Metabolites identified in the body wall of the sea cucumber Apostichopus japonicus

Sea cucumbers (Apostichopus japonicus) from a commercial farm were kept for 16 days in seawater at normal (29 ppt) or raised (35 ppt) salinity, with or without added copper or cadmium. The exposures mimic brine discharged from desalination plants. Their body wall, the main edible tissue, was extracted with aqueous methanol and profiled by untargeted liquid chromatography–mass spectrometry. The names listed are compounds detected across all samples together.

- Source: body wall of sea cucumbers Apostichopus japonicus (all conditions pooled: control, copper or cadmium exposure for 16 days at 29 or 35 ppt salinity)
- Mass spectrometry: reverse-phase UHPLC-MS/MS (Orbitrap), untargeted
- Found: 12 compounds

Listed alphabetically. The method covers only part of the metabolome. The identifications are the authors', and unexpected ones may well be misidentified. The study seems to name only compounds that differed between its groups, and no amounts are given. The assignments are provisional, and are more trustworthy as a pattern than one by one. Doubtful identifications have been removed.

Asp-Tyr; Betaine; CAR 2:0; Carnitine; Gly-Val; Guanine; Met-Glu; Nicotinamide; Pro-Pro; S-Adenosylhomocysteine; Ser-Val; Trimethylamine N-oxide.

Two of the identified compounds are organic osmolytes that marine invertebrates use to balance their cells against seawater: betaine and trimethylamine N-oxide. Short dipeptides such as Pro-Pro, Gly-Val and Ser-Val appear alongside the methyl-cycle intermediate S-adenosylhomocysteine. No amounts were reported, so the list says nothing about which compounds are most abundant.